Title: Polar metabolites in fission yeast at 0.1% glucose compared with standard 2% glucose

Schizosaccharomyces pombe was grown in EMM2 minimal medium with 0.1% (5.6 mM) glucose, one-twentieth of the standard amount and within the range of human blood sugar. The result was compared with cells in the standard 2% (111 mM). Cells still divide normally at this concentration. Polar metabolites were measured by HILIC LC-MS in negative ion mode.

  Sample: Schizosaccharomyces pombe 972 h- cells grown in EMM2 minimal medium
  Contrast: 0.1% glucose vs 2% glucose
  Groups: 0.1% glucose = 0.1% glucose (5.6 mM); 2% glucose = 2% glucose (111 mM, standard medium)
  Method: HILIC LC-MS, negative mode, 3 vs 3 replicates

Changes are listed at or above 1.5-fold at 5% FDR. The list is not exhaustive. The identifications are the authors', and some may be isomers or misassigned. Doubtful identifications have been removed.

Of 18 compounds compared, 5 were higher and 7 lower in “0.1% glucose” than in “2% glucose”.

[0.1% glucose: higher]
metabolite	factor	replicates agreeing	q
Trehalose	110-fold	3/3	5e-06
Glutathione disulfide	2.7-fold	3/3	0.04
GDP-glucose	2.1-fold	3/3	0.02
CTP	2.1-fold	3/3	0.03
Glutathione	1.7-fold	3/3	0.01

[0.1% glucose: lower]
compound	factor	replicates agreeing	q
Inosine	4.8-fold	3/3	0.0002
Xanthosine	4.8-fold	3/3	0.0002
Fructose 1,6-bisphosphate	2.3-fold	3/3	0.02
Fructose 6-phosphate	2-fold	3/3	0.0003
Glycerophosphoinositol	1.9-fold	3/3	0.006
Phosphoglyceric acid	1.8-fold	3/3	0.03
Phosphoenolpyruvic acid	1.8-fold	3/3	0.05

Even with normal division, trehalose is over 100-fold higher than at 2% glucose. Several glycolytic intermediates are about 2-fold lower: fructose 1,6-bisphosphate, fructose 6-phosphate, phosphoglyceric acid and phosphoenolpyruvate. Inosine and xanthosine are about 5-fold lower.